## Metabolite levels in five Streptococcus pyogenes strains in RPMI 1640 or pooled human serum

Five clinical Streptococcus pyogenes isolates of different M types were compared: two M1T1 strains (HKU419, 5448), plus SP444 (M4), PS006 (M28) and PS003 (M77). Cells from overnight brain heart infusion cultures were pelleted and resuspended either in RPMI 1640 cell-culture medium or in pooled human serum for about two hours. Serum exposure mimics conditions in the bloodstream during sepsis. Washed cells were extracted and profiled by targeted GC-MS/MS.

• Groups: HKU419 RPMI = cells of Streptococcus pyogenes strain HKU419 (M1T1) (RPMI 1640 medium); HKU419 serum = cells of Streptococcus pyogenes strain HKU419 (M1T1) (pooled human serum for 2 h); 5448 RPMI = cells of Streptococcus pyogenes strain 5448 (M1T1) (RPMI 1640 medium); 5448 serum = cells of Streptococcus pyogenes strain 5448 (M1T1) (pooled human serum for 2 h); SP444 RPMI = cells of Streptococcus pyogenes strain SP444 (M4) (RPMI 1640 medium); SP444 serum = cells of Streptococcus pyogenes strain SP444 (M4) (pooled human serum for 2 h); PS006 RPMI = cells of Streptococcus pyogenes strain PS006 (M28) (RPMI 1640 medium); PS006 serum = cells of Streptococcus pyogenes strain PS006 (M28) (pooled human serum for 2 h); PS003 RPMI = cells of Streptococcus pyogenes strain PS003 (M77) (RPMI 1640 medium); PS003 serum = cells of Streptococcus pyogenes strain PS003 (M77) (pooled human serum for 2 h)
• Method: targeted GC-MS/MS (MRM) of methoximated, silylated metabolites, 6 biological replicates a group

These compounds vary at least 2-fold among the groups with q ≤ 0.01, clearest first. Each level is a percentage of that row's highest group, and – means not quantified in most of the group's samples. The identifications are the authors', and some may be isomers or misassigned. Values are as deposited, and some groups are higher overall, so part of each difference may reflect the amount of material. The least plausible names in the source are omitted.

| Name | HKU419 RPMI | HKU419 serum | 5448 RPMI | 5448 serum | SP444 RPMI | SP444 serum | PS006 RPMI | PS006 serum | PS003 RPMI | PS003 serum |
| --- | --- | --- | --- | --- | --- | --- | --- | --- | --- | --- |
| 2-Phosphoglyceric acid | 54 | 1 | 43 | <1 | 24 | 1 | 62 | <1 | 100 | <1 |
| 3-Phosphoglyceric acid | 66 | 2 | 52 | <1 | 27 | 2 | 76 | <1 | 100 | <1 |
| Pantothenic acid | 76 | 3 | 33 | 3 | 64 | 12 | 30 | 3 | 100 | 3 |
| Threonine | 44 | 4 | 22 | 1 | 100 | 62 | 60 | 3 | 55 | 4 |
| Asparagine | 97 | 8 | 33 | 3 | 16 | 5 | 82 | 1 | 100 | 6 |
| Serine | 2 | 1 | 3 | <1 | <1 | <1 | 100 | 2 | 3 | <1 |
| Fructose | 40 | 3 | 17 | 2 | 100 | 3 | 62 | 5 | 34 | 3 |
| Thymine | 100 | 11 | 94 | 11 | 66 | 20 | 55 | 13 | 59 | 10 |
| Isoleucine | 6 | 6 | 6 | 1 | 18 | 100 | 22 | 9 | 12 | 4 |
| Pyruvic acid | 54 | 19 | 54 | 15 | 36 | 15 | 61 | 11 | 100 | 13 |
| Lysine | 13 | 100 | 8 | 57 | 6 | 38 | 9 | 56 | 9 | 51 |
| Valine | 8 | 10 | 6 | 5 | 9 | 100 | 11 | 14 | 16 | 15 |
| Ribose | 98 | 12 | 80 | 13 | 100 | 54 | 26 | 16 | 51 | 10 |
| Malic acid | 6 | 28 | 8 | 19 | 4 | 9 | 4 | 100 | 11 | 18 |
| Methionine | 55 | 18 | 47 | 13 | 76 | 40 | 100 | 25 | 79 | 27 |
| Phenylalanine | 24 | 25 | 17 | 11 | 45 | 100 | 27 | 14 | 27 | 16 |
| Alanine | 12 | 17 | 13 | 12 | 29 | 100 | 9 | 20 | 18 | 18 |
| Leucine | 11 | 12 | 8 | 6 | 16 | 100 | 18 | 19 | 18 | 12 |
| Citric acid | 28 | 30 | 27 | 25 | 23 | 26 | 18 | 32 | 87 | 100 |
| Uridine | 88 | 11 | 49 | 8 | 41 | 19 | 45 | 23 | 100 | 22 |
| Adenine | 100 | 37 | 87 | 14 | 77 | 30 | 41 | 13 | 76 | 8 |
| Fumaric acid | 32 | 24 | 20 | 19 | 100 | 21 | 21 | 20 | 33 | 24 |
| Nicotinamide | 91 | 44 | 56 | 27 | 100 | 51 | 46 | 26 | 92 | 34 |
| Tyrosine | 29 | 31 | 12 | 11 | 56 | 100 | 15 | 18 | 31 | 24 |
| Glycerol 3-phosphate | 61 | 27 | 53 | 27 | 100 | 57 | 89 | 37 | 86 | 50 |
| Glycine | 64 | 49 | 51 | 27 | 74 | 100 | 46 | 28 | 85 | 45 |
| Uracil | 84 | 33 | 78 | 28 | 78 | 46 | 63 | 37 | 100 | 28 |
| Nicotinic acid | 24 | 38 | 23 | 23 | 72 | 95 | 21 | 96 | 53 | 100 |
| Ornithine | 89 | 58 | 62 | 27 | 100 | 31 | 35 | 33 | 59 | 31 |
| Cysteine | 95 | 46 | 73 | 29 | 46 | 56 | 56 | 31 | 100 | 33 |
| Dihydroxyacetone phosphate | 63 | 25 | 55 | 26 | 100 | 56 | 92 | 36 | 90 | 50 |
| Succinic acid | 66 | 61 | 61 | 61 | 72 | 86 | 41 | 100 | 59 | 84 |

In every strain, 2- and 3-phosphoglyceric acid are far lower after serum exposure than in RPMI. In SP444 serum-exposed cells, several amino acids peak, including isoleucine, valine, leucine, phenylalanine, tyrosine, alanine and glycine. Serine stands out only in PS006 grown in RPMI.